Title: Metabolites of Streptomyces virginiae KH13 mycelium grown alone on agar (negative-ion mode)

Streptomyces strain KH13, identified as Streptomyces virginiae, is a soil actinomycete studied for its ability to inhibit fungal plant pathogens. Here its mycelium was grown alone on potato dextrose-type agar plates for six days at 28 °C, scraped off, freeze-dried and extracted in aqueous methanol. Small molecules were measured by a widely targeted LC-MS/MS panel in negative-ion mode.

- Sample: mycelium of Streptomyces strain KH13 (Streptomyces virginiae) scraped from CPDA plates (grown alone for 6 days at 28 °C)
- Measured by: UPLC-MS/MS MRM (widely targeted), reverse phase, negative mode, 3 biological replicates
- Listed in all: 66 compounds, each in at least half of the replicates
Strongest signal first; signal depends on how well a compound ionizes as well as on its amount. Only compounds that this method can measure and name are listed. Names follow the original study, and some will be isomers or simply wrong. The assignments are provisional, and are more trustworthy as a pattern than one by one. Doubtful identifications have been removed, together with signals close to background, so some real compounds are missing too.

- Stearic acid
- Glucose 6-phosphate (tentative)
- Fructose 6-phosphate (tentative)
- Citric acid
- Malic acid
- 13-Methylmyristic acid
- Dihydroxyacetone phosphate
- Glycerol 1-phosphate
- Aspartic acid
- Tryptophan
- Xanthine
- 3-Methyl-2-oxobutanoic acid
- 3-Hydroxyhexadecanoic acid
- FAD
- UDP-galactose
- Glucose (tentative)
- Isocitric acid (tentative)
- Orotic acid
- 2-Hydroxyglutaric acid
- Xanthosine
- Phenyllactic acid
- Pseudouridine
- 6-Phosphogluconic acid
- UDP
- ADP (tentative)
- 4-Hydroxybenzoic acid
- 2-Oxoglutaric acid
- N-Acetylglutamic acid
- Phenylpyruvic acid
- 3-Hydroxybutyric acid
- Gluconic acid
- 2-Hydroxyisocaproic acid
- Malonic acid
- cis-Aconitic acid
- ATP
- UMP
- Uridine
- FMN
- NADP+
- Phenylacetic acid
- cAMP
- N-Acetylglucosamine 1-phosphate
- Pyroglutamic acid
- 3-Isopropylmalic acid
- UDP-glucuronic acid
- Sedoheptulose
- 3-Dehydroquinic acid
- Trehalose 6-phosphate
- 2-Isopropylmalic acid
- Glyceric acid
- 3-Dehydroshikimic acid
- Xanthosine 5'-monophosphate
- Pantetheine
- UDP-N-acetylglucosamine
- Lactic acid
- Shikimate 3-phosphate
- Orotidine
- Alanine
- Oxaloacetic acid
- 1-Methyladenosine
- FA 16:1
- Dihydroorotic acid
- Pyruvic acid
- gamma-Glu-Cys
- 5-Methyluridine
- LPG 16:0

Sugar phosphates of glycolysis and the TCA cycle acids citrate and malate are among the strongest signals, alongside the branched-chain fatty acid 13-methylmyristic acid, a typical component of Streptomyces membranes. Because the mycelium was scraped from agar, some medium components such as glucose may be carried into the extract.